**Fecal metabolites in inflammatory bowel disease compared with healthy controls**

Stool was collected from adults with inflammatory bowel disease, either Crohn's disease or ulcerative colitis, and from age- and sex-matched healthy volunteers at two campuses of one Shanghai hospital. Freeze-dried samples were analysed with a targeted, derivatization-based LC-MS/MS panel that quantifies metabolites against authentic standards. In a healthy gut, bacteria deconjugate bile acids, convert primary into secondary bile acids and ferment fibre into short-chain fatty acids, so these conversions are sensitive readouts of microbial activity.

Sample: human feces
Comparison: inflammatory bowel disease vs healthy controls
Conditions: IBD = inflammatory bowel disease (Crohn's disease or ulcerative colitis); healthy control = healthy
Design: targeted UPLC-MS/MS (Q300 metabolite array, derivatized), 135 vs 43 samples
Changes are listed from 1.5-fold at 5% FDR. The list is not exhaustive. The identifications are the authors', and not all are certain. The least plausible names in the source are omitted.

Of 223 compounds tested, 164 were higher and 9 lower in “IBD” than in “healthy control”.

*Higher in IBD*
Phenylacetylglutamine: 39x, 125/134 agree, q=3e-17; Taurocholic acid: 30x, 118/134 agree, q=2e-12; CAR 12:0: 30x, 123/135 agree, q=4e-13; 1-Methylhistidine: 28x, 135/135 agree, q=7e-27; Glycochenodeoxycholic acid 3-sulfate: 26x, 122/135 agree, q=8e-10; Creatine: 25x, 124/135 agree, q=9e-16; Glycocholic acid: 24x, 124/135 agree, q=7e-14; Glutarylcarnitine: 22x, 129/131 agree, q=3e-24; CAR 14:0: 21x, 128/135 agree, q=2e-16; 4-Hydroxymandelic acid: 20x, 123/131 agree, q=6e-14; Tauroursodeoxycholic acid: 17x, 117/132 agree, q=2e-10; CAR 6:0: 17x, 118/127 agree, q=5e-13; CAR 18:2: 16x, 126/135 agree, q=1e-11; CAR 16:0: 14x, 129/135 agree, q=1e-17; CAR 5:0;3OH: 14x, 127/131 agree, q=1e-22; CAR DC6:0: 14x, 133/135 agree, q=2e-20.
Glycoursodeoxycholic acid: 14x, 125/135 agree, q=4e-12; Indolelactic acid: 13x, 123/135 agree, q=2e-15; Glycochenodeoxycholic acid: 12x, 119/134 agree, q=3e-10; Isocitric acid: 12x, 120/130 agree, q=1e-12; CAR 2:0: 11x, 122/135 agree, q=2e-11; 2-Oxoglutaric acid: 11x, 128/135 agree, q=1e-16; 4-Hydroxybenzoic acid: 11x, 128/135 agree, q=3e-18; CAR 18:1: 10x, 128/135 agree, q=3e-14; 7-Dehydrocholic acid: 10x, 105/135 agree, q=5e-08; Phenyllactic acid: 10x, 125/135 agree, q=4e-16; Hydroxyphenyllactic acid: 9.9x, 131/134 agree, q=2e-20; Cholic acid: 9.4x, 114/135 agree, q=2e-11; 4-Hydroxyproline: 9.1x, 126/135 agree, q=6e-16; Taurochenodeoxycholic acid: 8.9x, 106/135 agree, q=2e-08; 12-Ketochenodeoxycholic acid: 8.6x, 102/130 agree, q=4e-07; Glycohyocholic acid: 8.3x, 100/104 agree, q=8e-10.
Erythronic acid: 8.3x, 125/135 agree, q=6e-19; Glu-Ala: 8x, 131/135 agree, q=1e-19; N-Acetylserine: 7.9x, 132/135 agree, q=1e-25; Docosapentaenoic acid: 7.6x, 127/135 agree, q=2e-15; CAR 5:0: 7.5x, 123/135 agree, q=3e-12; N-Acetylglutamine: 7.3x, 134/135 agree, q=2e-24; Dihomo-gamma-linolenic acid: 7.3x, 130/135 agree, q=2e-19; Homovanillic acid: 7.3x, 122/135 agree, q=3e-13; CAR 3:0;DC: 7.1x, 121/133 agree, q=4e-14; Pyruvic acid: 7.1x, 133/134 agree, q=2e-19; CAR 8:0: 7x, 122/135 agree, q=2e-08; 2-Hydroxy-3-methylbutyric acid: 7x, 123/135 agree, q=4e-14; Phenylpyruvic acid: 7x, 130/135 agree, q=6e-18; Nutriacholic acid: 7x, 110/134 agree, q=7e-08; Glutamine: 6.9x, 131/135 agree, q=7e-26; 2-Hydroxybutyric acid: 6.7x, 121/133 agree, q=3e-12.
N-Acetylhistidine: 6.7x, 119/125 agree, q=2e-15; Arachidonic acid: 6.6x, 131/135 agree, q=4e-16; Carnitine: 6.6x, 134/135 agree, q=3e-24; Citric acid: 6.5x, 130/135 agree, q=2e-14; Guanidoacetic acid: 6.4x, 114/132 agree, q=8e-06; FA 22:5: 6.4x, 118/135 agree, q=3e-10; Hippuric acid: 6.4x, 123/127 agree, q=1e-12; 4-Hydroxyhippuric acid: 6.3x, 126/131 agree, q=1e-16; Ketoleucine: 6.1x, 128/135 agree, q=2e-15; Acetylglycine: 6.1x, 132/135 agree, q=2e-22; Ribonic acid: 6.1x, 91/111 agree, q=1e-07; Adrenic acid: 5.9x, 132/135 agree, q=7e-20; Docosahexaenoic acid: 5.9x, 126/135 agree, q=1e-11; Galactonic acid: 5.7x, 105/134 agree, q=7e-07; CAR 4:0: 5.5x, 103/132 agree, q=5e-06; Fumaric acid: 5.4x, 127/135 agree, q=9e-17.
Histidine: 5.3x, 134/135 agree, q=4e-23; 3-Methyl-2-oxobutanoic acid: 5.2x, 133/135 agree, q=6e-19; Sarcosine: 5.1x, 128/131 agree, q=1e-16; Malonic acid: 5x, 118/135 agree, q=1e-10; Carnosine: 4.9x, 102/127 agree, q=3e-05; Citramalic acid: 4.9x, 122/135 agree, q=2e-10; Glucaric acid: 4.8x, 124/132 agree, q=8e-13; 2-Oxoadipic acid: 4.8x, 114/130 agree, q=5e-09; Dimethylglycine: 4.6x, 133/135 agree, q=1e-19; N-Acetylneuraminic acid: 4.6x, 127/135 agree, q=4e-12; EPA: 4.5x, 123/135 agree, q=2e-09; CAR 18:0: 4.5x, 128/135 agree, q=6e-14; Indole-3-carboxaldehyde: 4.5x, 115/135 agree, q=1e-09; Tryptophan: 4.5x, 132/135 agree, q=3e-24; FA 17:1: 4.4x, 126/135 agree, q=3e-15; 4-Hydroxyphenylacetic acid: 4.4x, 106/135 agree, q=4e-07.
Methylmalonylcarnitine: 4.2x, 126/135 agree, q=2e-15; 4-Hydroxycinnamic acid: 4.2x, 124/134 agree, q=7e-11; 2-Aminobutyric acid: 4.2x, 126/135 agree, q=1e-14; 7,12-Diketolithocholic acid: 4.1x, 116/129 agree, q=2e-08; Protocatechuic acid: 4.1x, 121/135 agree, q=2e-13; Threonic acid: 4.1x, 121/135 agree, q=2e-11; 3-Methyl-2-oxovaleric acid: 4.1x, 124/135 agree, q=3e-13; FA 14:1: 4x, 121/133 agree, q=3e-10; Glyceric acid: 4x, 129/135 agree, q=4e-15; Shikimic acid: 4x, 127/133 agree, q=1e-16; cis-Aconitic acid: 3.9x, 122/135 agree, q=5e-10; Imidazolepropionic acid: 3.9x, 109/135 agree, q=9e-06; Citraconic acid: 3.8x, 115/133 agree, q=1e-08; Gly-Pro: 3.8x, 125/135 agree, q=7e-14; N-Acetylaspartic acid: 3.8x, 117/135 agree, q=3e-09; Asparagine: 3.8x, 131/135 agree, q=7e-14.
Methylmalonic acid: 3.8x, 118/135 agree, q=6e-10; 2-Butenoic acid: 3.7x, 126/132 agree, q=5e-15; Quinic acid: 3.7x, 99/122 agree, q=7e-05; Tartaric acid: 3.6x, 114/135 agree, q=2e-05; Glutaconic acid: 3.6x, 124/135 agree, q=4e-14; Lactic acid: 3.6x, 124/135 agree, q=2e-12; Mandelic acid: 3.6x, 128/134 agree, q=1e-11; Ornithine: 3.5x, 131/135 agree, q=1e-16; S-Methylcysteine: 3.4x, 128/135 agree, q=1e-10; Palmitoleic acid: 3.4x, 131/135 agree, q=3e-14; Leu-Gly: 3.3x, 121/135 agree, q=2e-09; FA 12:1: 3.3x, 121/135 agree, q=2e-08; Serine: 3.2x, 134/135 agree, q=2e-22; Malic acid: 3.2x, 127/135 agree, q=4e-13; Cinnamic acid: 3.2x, 96/135 agree, q=0.0001; Succinic acid: 3.1x, 119/135 agree, q=3e-09.
2-Hydroxyphenylacetic acid: 3.1x, 124/133 agree, q=2e-09; Indole-3-acetic acid: 3.1x, 99/135 agree, q=0.0002; Myristoleic acid: 3x, 113/133 agree, q=1e-07; 2-Hydroxyisobutyric acid: 3x, 79/98 agree, q=4e-06; 5-Hydroxytryptophan: 3x, 128/132 agree, q=2e-14; Proline: 2.9x, 131/135 agree, q=3e-17; Aspartic acid: 2.9x, 134/135 agree, q=2e-26; Norcholic acid: 2.8x, 115/135 agree, q=2e-06; Cystine: 2.8x, 131/135 agree, q=8e-16; 2-Hydroxycaproic acid: 2.8x, 124/134 agree, q=1e-11; Anserine: 2.8x, 109/134 agree, q=3e-05; 5-Aminolevulinic acid: 2.8x, 125/135 agree, q=2e-10; Glycine: 2.7x, 134/135 agree, q=3e-22; Threonine: 2.7x, 132/135 agree, q=2e-20; 3-Hydroxyisovaleric acid: 2.6x, 116/135 agree, q=7e-08; Phenylalanine: 2.5x, 132/135 agree, q=4e-24.
Vanillic acid: 2.5x, 107/132 agree, q=0.0001; Tyrosine: 2.5x, 129/135 agree, q=4e-15; Citrulline: 2.4x, 130/135 agree, q=4e-17; Chenodeoxycholic acid: 2.4x, 89/117 agree, q=0.008; Arginine: 2.4x, 128/132 agree, q=2e-16; Methionine: 2.4x, 131/135 agree, q=3e-16; Rhamnose: 2.3x, 114/135 agree, q=2e-06; Valine: 2.3x, 133/135 agree, q=2e-20; 3-Hydroxybutyric acid: 2.3x, 97/135 agree, q=0.0002; Gluconolactone: 2.3x, 96/133 agree, q=0.0008; Maltose or Lactose: 2.2x, 93/132 agree, q=0.002; CAR 3:0: 2.2x, 106/135 agree, q=2e-05; 12-Hydroxystearic acid: 2.2x, 103/129 agree, q=7e-05; Isoleucine: 2.2x, 132/135 agree, q=6e-21; GABA: 2.2x, 99/135 agree, q=0.0007; Melibiose: 2.2x, 101/131 agree, q=0.0004.
beta-Alanine: 2.2x, 100/135 agree, q=0.0003; gamma-Linolenic acid: 2.1x, 105/135 agree, q=0.001; Oxalic acid: 2.1x, 115/135 agree, q=1e-07; Pyroglutamic acid: 2.1x, 132/135 agree, q=2e-20; Lysine: 2x, 133/135 agree, q=7e-20; Ribulose: 2x, 112/135 agree, q=0.0001; N-Acetylglucosamine: 1.9x, 107/135 agree, q=0.0006; Indole-3-carboxylic acid: 1.9x, 110/135 agree, q=4e-05; Leucine: 1.9x, 134/135 agree, q=2e-20; Pipecolic acid: 1.9x, 98/135 agree, q=0.002; Xylulose: 1.8x, 99/135 agree, q=0.002; Caprylic acid: 1.8x, 97/135 agree, q=0.0001; Myristic acid: 1.8x, 103/135 agree, q=0.0001; Glutamic acid: 1.8x, 131/135 agree, q=4e-17; Fructose: 1.8x, 110/135 agree, q=1e-05; Picolinic acid: 1.7x, 91/126 agree, q=0.004.
Alanine: 1.7x, 133/135 agree, q=1e-20; Indoleacrylic acid: 1.7x, 101/128 agree, q=0.0002; Glucose: 1.6x, 124/135 agree, q=1e-08; Capric acid: 1.6x, 97/135 agree, q=0.0008.

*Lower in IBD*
Lithocholic acid: 13x, 95/135 agree, q=5e-07; Isolithocholic acid: 10x, 97/134 agree, q=2e-06; 3-Hydroxyphenylacetic acid: 3.8x, 68/87 agree, q=0.0006; Caproic acid: 2.8x, 97/127 agree, q=7e-05; Valeric acid: 2.5x, 87/120 agree, q=4e-05; Methylglutaric acid: 1.9x, 101/135 agree, q=0.02; 4-Methylhexanoic acid: 1.6x, 102/131 agree, q=0.002; Heptanoic acid: 1.6x, 116/135 agree, q=0.001; Adipic acid: 1.6x, 97/135 agree, q=0.03.

Conjugated primary bile acids such as taurocholic and glycocholic acid are much higher in patients' stool, while the secondary bile acids lithocholic and isolithocholic acid and several C5–C7 fatty acids such as valeric, caproic and heptanoic acid are lower. Together these point to weaker microbial bile acid transformation and fermentation. Acylcarnitines, free amino acids and host-derived compounds are broadly raised, which may partly reflect inflammation, faster transit and loss of material from the damaged mucosa; the patient group mixes Crohn's disease with ulcerative colitis, and patients may have been on therapy.